== Citrulline (entries 1 to 276 of 552) ==

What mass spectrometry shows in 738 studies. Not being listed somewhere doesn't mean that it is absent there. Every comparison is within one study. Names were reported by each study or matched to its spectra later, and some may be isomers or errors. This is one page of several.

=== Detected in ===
- feces (Mus musculus) | 58 studies
- blood plasma (Homo sapiens) | 51 studies
- blood serum (Mus musculus) | 49 studies
- blood serum (Homo sapiens) | 41 studies
- feces (Homo sapiens) | 37 studies
- blood plasma (Mus musculus) | 22 studies
- liver (Mus musculus) | 21 studies
- cecal contents (Mus musculus) | 14 studies
- blood serum (Rattus norvegicus) | 13 studies
- colon contents (Mus musculus) | 12 studies
- urine (Homo sapiens) | 10 studies
- heart (Mus musculus) | 10 studies
- rumen fluid (Bos taurus) | 8 studies
- blood (Homo sapiens) | 7 studies
- hippocampus (Mus musculus) | 6 studies
- colon (Mus musculus) | 6 studies
- cultured cells (Staphylococcus aureus) | 6 studies
- cecal contents (Gallus gallus) | 5 studies
- saliva (Homo sapiens) | 5 studies
- intestinal contents (Mus musculus) | 5 studies
- cecal contents (Rattus norvegicus) | 5 studies
- feces (Rattus norvegicus) | 5 studies
- blood serum (Bos taurus) | 4 studies
- blood plasma (Bos taurus) | 4 studies
- brain (Mus musculus) | 4 studies
- bone marrow-derived macrophages (Mus musculus) | 4 studies
- blood serum (Sus scrofa) | 4 studies
- leaf (Arabidopsis thaliana) | 3 studies
- leaf (Arabidopsis thaliana with Pseudomonas syringae) | 3 studies
- milk (Bos taurus) | 3 studies
- head (Drosophila melanogaster) | 3 studies
- breast milk (Homo sapiens) | 3 studies
- red blood cells (Homo sapiens) | 3 studies
- gastrocnemius muscle (Mus musculus) | 3 studies
- kidney (Mus musculus) | 3 studies
- blood serum (Ovis aries) | 3 studies
- liver (Rattus norvegicus) | 3 studies
- cultured cells (Salmonella enterica) | 3 studies
- cultured cells (Schizosaccharomyces pombe) | 3 studies
- feces (Sus scrofa) | 3 studies
- feces (Bos taurus) | 2 studies
- rectal contents (Bos taurus) | 2 studies
- cultured cells (Candida glabrata) | 2 studies
- blood serum (Capra hircus) | 2 studies
- cultured cells (Chlorella sp.) | 2 studies
- needle (Cryptomeria fortunei) | 2 studies
- intestinal contents (Cyprinus carpio) | 2 studies
- root (Glycine max) | 2 studies
- HEK293 cells (Homo sapiens) | 2 studies
- colon (Homo sapiens) | 2 studies
- nasal lavage fluid (Homo sapiens) | 2 studies
- dried blood spot (Homo sapiens) | 2 studies
- cerebrospinal fluid (Homo sapiens) | 2 studies
- THP-1 cells (Homo sapiens) | 2 studies
- MDA-MB-231 cells (Homo sapiens) | 2 studies
- cultured cells (Klebsiella pneumoniae) | 2 studies
- cultured cells (Komagataella phaffii) | 2 studies
- intestinal contents (Larimichthys crocea) | 2 studies
- promastigotes (Leishmania donovani) | 2 studies
- blood plasma (Macaca mulatta with Plasmodium knowlesi) | 2 studies
- bone marrow-derived dendritic cells (Mus musculus) | 2 studies
- RAW264.7 cells (Mus musculus) | 2 studies
- lung (Mus musculus) | 2 studies
- hepatocellular carcinoma (Mus musculus) | 2 studies
- liver tumor (Mus musculus) | 2 studies
- cerebral cortex (Mus musculus) | 2 studies
- quadriceps muscle (Mus musculus) | 2 studies
- liver (Oncorhynchus mykiss) | 2 studies
- grain (Oryza sativa) | 2 studies
- blood plasma (Ovis aries) | 2 studies
- longissimus dorsi muscle (Ovis aries) | 2 studies
- cultured cells (Prochlorococcus marinus) | 2 studies
- esophagus (Rattus norvegicus) | 2 studies
- blood plasma (Rattus norvegicus) | 2 studies
- blood plasma (Sus scrofa) | 2 studies
- cultured cells (Thalassiosira pseudonana) | 2 studies
- intestinal contents (Acrossocheilus fasciatus) | 1 study
- salivary gland (Aedes aegypti) | 1 study
- cultured cells (Aeromonas veronii) | 1 study
- skin (Ahaetulla prasina) | 1 study
- leaf (Amaranthus caudatus) | 1 study
- seed (Amaranthus caudatus) | 1 study
- leaf (Amaranthus cruentus) | 1 study
- seed (Amaranthus cruentus) | 1 study
- leaf (Amaranthus hypochondriacus) | 1 study
- seed (Amaranthus hypochondriacus) | 1 study
- jejunal contents (Anas platyrhynchos) | 1 study
- feces (Andrias davidianus) | 1 study
- brain (Apis mellifera) | 1 study
- hemolymph (Apis mellifera) | 1 study
- liver (Aquarana catesbeiana) | 1 study
- leaf (Arabidopsis lyrata) | 1 study
- whole plant (Arabidopsis thaliana) | 1 study
- cell suspension culture (Arabidopsis thaliana) | 1 study
- mycelium (Aspergillus fumigatus) | 1 study
- polyp (Aurelia coerulea) | 1 study
- polyp (Aurelia coerulea with Bacillus paramycoides) | 1 study
- fruiting body (Auricularia heimuer) | 1 study
- cultured cells (Auxenochlorella pyrenoidosa) | 1 study
- cultured cells (Bacillus siamensis) | 1 study
- taproot (Beta vulgaris) | 1 study
- midgut (Bombyx mori) | 1 study
- whole organism (Bombyx mori) | 1 study
- whole larva (Bombyx mori) | 1 study
- lung (Bos grunniens) | 1 study
- liver (Bos grunniens) | 1 study
- milk (Bos grunniens) | 1 study
- jejunum (Bos grunniens) | 1 study
- jejunum (Bos grunniens with Escherichia coli) | 1 study
- jejunum (Bos grunniens with Escherichia coli with Pediococcus pentosaceus) | 1 study
- liver (Bos taurus) | 1 study
- rumen epithelium (Bos taurus) | 1 study
- jejunal contents (Bos taurus) | 1 study
- mammary gland (Bos taurus) | 1 study
- mesophyll cells (Brassica napus) | 1 study
- guard cells (Brassica napus) | 1 study
- milk (Bubalus bubalis) | 1 study
- young adult (Caenorhabditis elegans) | 1 study
- leaf (Camellia sinensis) | 1 study
- milk (Camelus bactrianus) | 1 study
- cultured cells (Candida albicans) | 1 study
- ovary (Canis lupus familiaris) | 1 study
- blood plasma (Canis lupus familiaris) | 1 study
- blood plasma (Capra hircus) | 1 study
- skin (Capra hircus) | 1 study
- rumen fluid (Capra hircus) | 1 study
- rectal contents (Capra hircus) | 1 study
- milk (Capra hircus) | 1 study
- feces (Capra hircus) | 1 study
- ovary (Capra hircus) | 1 study
- uterus (Capra hircus) | 1 study
- shoot apical meristem (Carica papaya) | 1 study
- feces (Cervus elaphus) | 1 study
- antler tip mesenchyme (Cervus nippon) | 1 study
- cultured cells (Chaetoceros affinis) | 1 study
- seed (Chenopodium quinoa) | 1 study
- cultured cells (Chlorella) | 1 study
- Vero cells (Chlorocebus aethiops) | 1 study
- cultured cells (Chromochloris zofingiensis) | 1 study
- cultured cells (Corynebacterium glutamicum) | 1 study
- leaf (Cucumis sativus) | 1 study
- hypocotyl (Cucurbita moschata) | 1 study
- root (Cucurbita pepo) | 1 study
- hindgut (Cyprinus carpio) | 1 study
- hindgut (Cyprinus carpio with Aeromonas hydrophila) | 1 study
- mycelium (Cytospora chrysosperma) | 1 study
- larva (Danio rerio) | 1 study
- intestine (Danio rerio) | 1 study
- whole body (Drosophila melanogaster) | 1 study
- muscle (Drosophila melanogaster) | 1 study
- liver (Eleutheronema tetradactylum) | 1 study
- intestine (Eleutheronema tetradactylum) | 1 study
- biofilm (Enterococcus faecalis) | 1 study
- epidermis (Epinephelus fuscoguttatus x Epinephelus lanceolatus) | 1 study
- milk (Equus asinus) | 1 study
- milk (Equus caballus) | 1 study
- floral nectar (Eriobotrya japonica) | 1 study
- honey (Eriobotrya japonica) | 1 study
- cultured cells (Escherichia coli) | 1 study
- feces (Felis catus) | 1 study
- cultured cells (Fistulifera pelliculosa) | 1 study
- ileal contents (Gallus gallus) | 1 study
- blood plasma (Gallus gallus) | 1 study
- blood plasma (Gallus gallus with Mycoplasma synoviae) | 1 study
- intestinal contents (Gallus gallus) | 1 study
- blood serum (Gallus gallus) | 1 study
- cecum (Gallus gallus) | 1 study
- jejunal contents (Gallus gallus) | 1 study
- feces (Gallus gallus) | 1 study
- liver (Gallus gallus) | 1 study
- tuber (Gastrodia elata with Heyndrickxia coagulans) | 1 study
- trophozoites (Giardia duodenalis) | 1 study
- trophozoites (Giardia duodenalis with Giardia lamblia virus) | 1 study
- leaf (Ginkgo biloba) | 1 study
- seed (Glycine max) | 1 study
- root (Glycine soja) | 1 study
- cultured cells (Hannaella zeae) | 1 study
- SiHa cells (Homo sapiens) | 1 study
- nasal cavity (Homo sapiens) | 1 study
- liver (Homo sapiens) | 1 study
- carotid atherosclerotic plaque (Homo sapiens) | 1 study
- granulosa cells (Homo sapiens) | 1 study
- vaginal secretion (Homo sapiens) | 1 study
- vagina (Homo sapiens) | 1 study
- brain organoids (Homo sapiens) | 1 study
- HCT116 cells (Homo sapiens) | 1 study
- H1792 cells (Homo sapiens) | 1 study
- colostrum (Homo sapiens) | 1 study
- diabetic foot ulcer (Homo sapiens with Staphylococcus aureus) | 1 study
- AGS cells (Homo sapiens) | 1 study
- THLE-2 cells (Homo sapiens) | 1 study
- left atrial appendage (Homo sapiens) | 1 study
- monocytes (Homo sapiens) | 1 study
- CD14+ monocytes (Homo sapiens) | 1 study
- thrombus (Homo sapiens) | 1 study
- tear fluid (Homo sapiens) | 1 study
- platelets (Homo sapiens) | 1 study
- pluripotent stem cells (Homo sapiens) | 1 study
- definitive endoderm (Homo sapiens) | 1 study
- biliary organoids (Homo sapiens) | 1 study
- Hep3B cells (Homo sapiens) | 1 study
- SH-SY5Y cells (Homo sapiens) | 1 study
- corneal epithelial cells (Homo sapiens) | 1 study
- corneal epithelial cells (Homo sapiens with Panax notoginseng) | 1 study
- breast (Homo sapiens) | 1 study
- bronchial epithelial lining fluid (Homo sapiens) | 1 study
- sputum (Homo sapiens) | 1 study
- Ramos cells (Homo sapiens) | 1 study
- B cells (Homo sapiens) | 1 study
- B cells (Homo sapiens with Human gammaherpesvirus 4) | 1 study
- PC-3M cells (Homo sapiens) | 1 study
- ciPTEC cells (Homo sapiens) | 1 study
- sweat (Homo sapiens) | 1 study
- Calu-3 cells (Homo sapiens) | 1 study
- U2OS cells (Homo sapiens) | 1 study
- skin (Homo sapiens) | 1 study
- HEK293T cells (Homo sapiens) | 1 study
- patient-derived xenograft tumor (Homo sapiens with Mus musculus) | 1 study
- breast tumor (Homo sapiens) | 1 study
- meconium (Homo sapiens) | 1 study
- leukocytes (Homo sapiens) | 1 study
- cerebrospinal fluid (Homo sapiens with Trypanosoma brucei) | 1 study
- blood plasma (Homo sapiens with Trypanosoma brucei) | 1 study
- U-87 MG cells (Homo sapiens) | 1 study
- U-373MG cells (Homo sapiens) | 1 study
- MIA PaCa-2 cells (Homo sapiens) | 1 study
- uterine fluid (Homo sapiens) | 1 study
- SCC13 cells (Homo sapiens) | 1 study
- semen (Homo sapiens) | 1 study
- MCF-7 cells (Homo sapiens) | 1 study
- HSC-3 cells (Homo sapiens) | 1 study
- ciPTEC-14.4 cells (Homo sapiens) | 1 study
- milk (Homo sapiens) | 1 study
- glioblastoma xenograft (Homo sapiens with Mus musculus) | 1 study
- nasal mucus (Homo sapiens) | 1 study
- H9 embryonic stem cells (Homo sapiens) | 1 study
- ascending aorta (Homo sapiens) | 1 study
- colorectum (Homo sapiens) | 1 study
- OVCAR-8 cells (Homo sapiens) | 1 study
- 786-O cells (Homo sapiens) | 1 study
- follicular fluid (Homo sapiens) | 1 study
- pancreas (Homo sapiens) | 1 study
- Panc 10.05 cells (Homo sapiens) | 1 study
- HepG2 cells (Homo sapiens) | 1 study
- synovial fluid (Homo sapiens) | 1 study
- ISE6 cells (Ixodes scapularis) | 1 study
- ISE6 cells (Ixodes scapularis with Anaplasma phagocytophilum) | 1 study
- ISE6 cells (Ixodes scapularis with Borrelia burgdorferi) | 1 study
- ISE6 cells (Ixodes scapularis with Rickettsia buchneri) | 1 study
- mycelium (Kitasatospora aureofaciens) | 1 study
- leaf (Lolium perenne) | 1 study
- bud (Lycium barbarum) | 1 study
- forewing (Lycorma delicatula) | 1 study
- anterior insular cortex (Macaca fascicularis) | 1 study
- parietal cortex (Macaca fascicularis) | 1 study
- primary visual cortex (Macaca fascicularis) | 1 study
- colon (Macaca fascicularis) | 1 study
- blood plasma (Macaca fascicularis with Plasmodium knowlesi) | 1 study
- bone marrow plasma (Macaca fascicularis with Plasmodium knowlesi) | 1 study
- blood plasma (Macaca mulatta with Plasmodium coatneyi) | 1 study
- bone marrow plasma (Macaca mulatta with Plasmodium knowlesi) | 1 study
- hepatopancreas (Macrobrachium nipponense) | 1 study
- feces (Manis javanica with Manis pentadactyla) | 1 study
- seed (Medicago truncatula) | 1 study
- cultured cells (Mesorhizobium metallidurans) | 1 study
- cultured cells (Microcystis aeruginosa) | 1 study
- glioblastoma (Mus musculus) | 1 study
- cecal contents (Mus musculus with Clostridioides difficile) | 1 study
- chondrocytes (Mus musculus) | 1 study
- duodenal contents (Mus musculus) | 1 study
- jejunal contents (Mus musculus) | 1 study
- ileal contents (Mus musculus) | 1 study
- feces (Mus musculus with Romboutsia ilealis) | 1 study
- skin (Mus musculus) | 1 study
- blood (Mus musculus) | 1 study
- dorsal skin (Mus musculus) | 1 study